Title: Hyp-Val

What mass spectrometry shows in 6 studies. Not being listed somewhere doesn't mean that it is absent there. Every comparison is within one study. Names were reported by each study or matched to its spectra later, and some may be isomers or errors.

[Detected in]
- feces (Mus musculus)  3 studies
- cecum (Gallus gallus)  1 study
- gut contents (Mus musculus)  1 study
- blood serum (Mus musculus)  1 study